Title: Metabolites detected in negative ion mode in rhizomes of Paris polyphylla var. yunnanensis

Paris polyphylla var. yunnanensis is a perennial herb of south-western China whose rhizome is harvested for medicine, mainly for its steroidal saponins. Rhizomes from cultivated plants aged 3 to 8 years were freeze-dried, extracted in aqueous methanol and profiled by targeted liquid chromatography–tandem mass spectrometry against an in-house spectral database. This page lists the compounds named in negative ion mode across all ages together.

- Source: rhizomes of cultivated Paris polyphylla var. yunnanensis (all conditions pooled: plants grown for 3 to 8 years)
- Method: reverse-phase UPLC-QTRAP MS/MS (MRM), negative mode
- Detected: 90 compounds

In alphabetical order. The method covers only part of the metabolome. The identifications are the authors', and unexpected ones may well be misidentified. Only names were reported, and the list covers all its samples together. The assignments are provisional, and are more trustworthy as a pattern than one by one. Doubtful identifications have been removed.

1-O-Feruloyl-beta-D-glucose (tentative); 1-O-p-Coumaroyl-beta-D-glucose (tentative); 12,13-DiHOME; 13-HODE (tentative); 2-Isopropylmalic acid; 2-Oxoglutaric acid; 3-Dehydroshikimic acid; 3-O-p-Coumaroylquinic acid; 3-Phosphoglyceric acid; 4-Hydroxybenzaldehyde; 4-Hydroxybenzoic acid; 4-Hydroxybenzoic acid glucoside; 9-HODE (tentative); Alanine; alpha-Linolenic acid (tentative); Arabinose (tentative); Ascorbic acid; Aspartic acid; Azelaic acid; Caffeic acid.
cis-Aconitic acid; Citramalic acid; Citric acid; Digalactosylglycerol; Dihydroxyacetone phosphate; Dioscin; FA 18:2; Ferulic acid (tentative); FMN; Fructose (tentative); Fructose 1,6-bisphosphate; Fructose 6-phosphate (tentative); Galactinol; Galacturonic acid (tentative); Glu-Ala; Glu-Asn; Gluconic acid; Glucose (tentative); Glucose 1-phosphate (tentative); Glutathione.
Glutathione disulfide; Glyceric acid; Glycerophosphoinositol; Gracillin; Inositol (tentative); Isocitric acid; Lauric acid; LPC 18:1; LPC 18:3; LPG 16:0; Malic acid (tentative); Methyl protogracillin; MGMG 18:2; N-Acetylglutamic acid; Orotic acid; Oxalic acid; Palmitic acid; Pantothenic acid; Parisaponin I; Phe-Val.
Phosphoenolpyruvic acid; Phosphoethanolamine; Polyphyllin VII; Protocatechuic acid (tentative); Pseudouridine; Pyroglutamic acid (tentative); Quinic acid; Raffinose (tentative); Ribose; Ribulose 5-phosphate; Salicylic acid; Sedoheptulose 7-phosphate; Shikimic acid; Stearic acid; Succinic acid (tentative); Sucrose (tentative); Sucrose 6-phosphate; Threonic acid; Trehalose (tentative); Trehalose 6-phosphate.
Tryptophan; UDP; UDP-glucose; UDP-glucuronic acid; UDP-N-acetylglucosamine; UDP-xylose; UMP; Uridine; Xanthosine; Xylose (tentative).

Alongside the steroidal saponins dioscin, gracillin, methyl protogracillin, parisaponin I and polyphyllin VII, the list includes many intermediates of central carbon metabolism: sugar phosphates of glycolysis and the pentose phosphate pathway, and tricarboxylic acid cycle intermediates. Several nucleotide sugars (UDP-glucose, UDP-xylose, UDP-glucuronic acid) are detected; these are the general donors for glycosylation in plants. Names marked tentative, and isomeric sugars and glycosides, are not fully resolved by this method.